## BMP 22:6_22:6

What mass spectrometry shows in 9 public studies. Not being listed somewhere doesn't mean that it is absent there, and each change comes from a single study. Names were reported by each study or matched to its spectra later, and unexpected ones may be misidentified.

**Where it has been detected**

- liver (Mus musculus); 2 studies
- iPSC-derived brain organoids (Homo sapiens); 1 study
- LIM1215 cells (Homo sapiens); 1 study
- 786-O xenograft tumor (Homo sapiens with Mus musculus); 1 study
- PANC-1 cells (Homo sapiens); 1 study
- SW1990 cells (Homo sapiens); 1 study
- hepatocytes (Mus musculus); 1 study
- kidney (Mus musculus); 1 study
- cerebral cortex (Mus musculus); 1 study
- liver (Sus scrofa); 1 study

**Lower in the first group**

- human SW1990 pancreatic cancer cells; JTC801 (3.5 µM, 12 h) vs untreated: 5.4× (n=6)